# Metabolites annotated in plasma of patients treated with linezolid (negative ion mode)

Blood plasma was collected from patients 48 hours after they started linezolid, an oxazolidinone antibiotic, once drug levels had reached steady state. Linezolid can cause a fall in platelet count, and the study looked for plasma metabolites that might predict which patients develop thrombocytopenia. Metabolites were annotated by untargeted reversed-phase liquid chromatography and tandem mass spectrometry in negative ion mode, with identities assigned by spectral library matching at a putative level.

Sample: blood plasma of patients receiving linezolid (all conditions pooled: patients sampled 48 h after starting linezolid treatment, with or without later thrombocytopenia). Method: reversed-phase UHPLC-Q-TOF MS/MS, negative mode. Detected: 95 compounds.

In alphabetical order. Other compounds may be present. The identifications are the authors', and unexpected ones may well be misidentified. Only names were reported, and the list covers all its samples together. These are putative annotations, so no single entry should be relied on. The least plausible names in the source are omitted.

* 1,3-Dimethyluric acid
* 1-Methyluric acid
* 2-Hydroxybutyric acid
* 2-Hydroxyisocaproic acid
* 2-Oxoglutaric acid
* 3-Hydroxy-3-methylglutaric acid
* 3-Hydroxybutyric acid
* 3-Hydroxyisovaleric acid
* 3-Methylxanthine
* 4-Hydroxyphenyllactic acid
* 4-Pyridoxic acid
* Acesulfame
* Acetaminophen glucuronide
* Acetaminophen sulfate
* Aconitic acid
* Arachidonic acid
* Asparagine
* Aspartic acid
* Azelaic acid
* Biliverdin
* Citric acid
* CMPF
* Creatinine
* Docosahexaenoic acid
* EPA
* Ethylmalonic acid
* FA 20:1
* gamma-Glu-Leu
* gamma-Glu-Tyr
* Gluconic acid
* Glutamic acid
* Glutamine
* Glutaric acid
* Glyceric acid
* Glycochenodeoxycholic acid
* Glycocholic acid
* Hippuric acid
* Histidine
* Homovanillic acid
* Hypoxanthine
* Indole-3-acetic acid
* Indole-3-propionic acid
* Indolelactic acid
* Indoxyl sulfate
* Inosine
* Isoleucine
* Isovalerylglycine
* Kynurenic acid
* Kynurenine
* Linoleic acid
* LPC 14:0
* LPC 15:0
* LPC 16:0
* LPC 16:1
* LPC 17:0
* LPC 18:0
* LPC 18:1
* LPC 18:2
* LPC 18:3
* LPC 20:2
* LPC 20:3
* LPC 20:4
* LPC O-16:0
* LPC O-16:1
* LPC O-18:0
* LPC O-18:1
* LPE 16:0
* LPE 16:1
* LPE 18:0
* LPE 18:1
* LPE 18:2
* LPE 20:4
* LPI 18:2
* LPI 20:4
* Malic acid
* N-Acetylneuraminic acid
* N-Acetylphenylalanine
* N-Acetylserine
* N-Acetyltryptophan
* N2,N2-Dimethylguanosine
* Palmitic acid
* Pantothenic acid
* Phenylalanine
* Phenyllactic acid
* Pseudouridine
* Pyroglutamic acid
* Riboflavin
* Succinic acid
* Theophylline
* Tiglylglycine
* Tryptophan
* Tyrosine
* Uric acid
* Urocanic acid
* Xanthosine

Besides amino acids, organic acids of the citric acid cycle and many lysophospholipids, the list includes compounds from outside the body, such as acetaminophen glucuronide and sulfate, the sweetener acesulfame, and caffeine breakdown products such as theophylline and methylxanthines. These reflect the patients' medication and diet, not endogenous metabolism. Gut microbial products such as indoxyl sulfate, indole-3-propionic acid and hippuric acid also appear.